## Plaque metabolites in symptomatic versus asymptomatic human carotid stenosis (HILIC LC-MS)

Carotid plaques removed by endarterectomy were compared between patients who had an ischaemic stroke or transient ischaemic attack in the territory of the artery within the month before surgery and patients with no such event in the previous six months. Symptomatic stenosis is generally taken to indicate a vulnerable plaque. Polar metabolites were profiled by untargeted HILIC LC-MS after protein-normalized extraction.

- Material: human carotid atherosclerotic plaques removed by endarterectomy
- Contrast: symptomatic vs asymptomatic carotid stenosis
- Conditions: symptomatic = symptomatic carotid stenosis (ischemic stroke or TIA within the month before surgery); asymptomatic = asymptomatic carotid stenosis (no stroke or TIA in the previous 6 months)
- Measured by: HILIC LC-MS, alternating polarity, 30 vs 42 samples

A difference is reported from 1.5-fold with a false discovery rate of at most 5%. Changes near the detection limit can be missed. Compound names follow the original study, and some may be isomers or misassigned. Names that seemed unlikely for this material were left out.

Of 92 compounds compared, none was higher and 4 lower in “symptomatic” than in “asymptomatic”.

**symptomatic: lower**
name	fold	q
Stachydrine	3.1x	0.002
Caffeine	3x	0.02
Paraxanthine or Theobromine or Theophylline	2.8x	0.02
1-Methylxanthine	2.6x	0.0002

The four compounds listed are all lower in plaques from symptomatic patients and all come from diet: caffeine and its demethylated breakdown products, and stachydrine, a proline betaine found in citrus fruit. Because caffeine is cleared within hours, lower levels in symptomatic patients may partly reflect changed intake after the stroke or TIA, including hospital stays, rather than properties of the plaque itself. The two groups were also operated on with different surgical techniques.